## Positive-mode metabolites of the whole Lake Taihu planktonic community at noon versus 2:00

The particulate community retained on 0.7 µm glass-fibre filters was sampled from the surface of Lake Taihu during a Microcystis aeruginosa bloom, at 12:00 and at 2:00. The comparison contrasts midday with night, when light, temperature and the vertical position of buoyant cyanobacteria all differ.

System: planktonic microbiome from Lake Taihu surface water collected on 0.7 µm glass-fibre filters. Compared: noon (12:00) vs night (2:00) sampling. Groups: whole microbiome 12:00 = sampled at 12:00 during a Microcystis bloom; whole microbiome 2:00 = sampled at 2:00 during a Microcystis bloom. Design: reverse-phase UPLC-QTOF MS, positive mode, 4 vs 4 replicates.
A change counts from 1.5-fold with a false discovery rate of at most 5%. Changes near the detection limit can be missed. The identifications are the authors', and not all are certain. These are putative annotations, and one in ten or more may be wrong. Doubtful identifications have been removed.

Of 22 compounds tested, 4 were higher and 5 lower in “whole microbiome 12:00” than in “whole microbiome 2:00”.

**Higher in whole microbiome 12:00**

| Compound | Factor | Consistent replicates |
| --- | --- | --- |
| Adenine | 4x | 4/4 |
| Glutathione disulfide | 3.1x | 4/4 |
| DG 16:0_18:3 | 2.3x | 4/4 |
| DG 16:0_18:4 | 2.3x | 4/4 |

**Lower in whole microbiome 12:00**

| Name | Factor | Consistent replicates |
| --- | --- | --- |
| LPG 16:0 | 100x | 4/4 |
| LPE 16:0 | 7x | 4/4 |
| MG 18:0 | 3.3x | 4/4 |
| Pyroglutamic acid | 3.2x | 4/4 |
| Guanosine | 2.6x | 4/4 |

The lysophospholipids LPG 16:0 and LPE 16:0 are much lower at noon, while diacylglycerols with 16:0 and 18:3 or 18:4 chains and oxidized glutathione (glutathione disulfide) are higher. Because a mixed community was sampled by water volume, shifts in which organisms are present at the surface can contribute to these differences.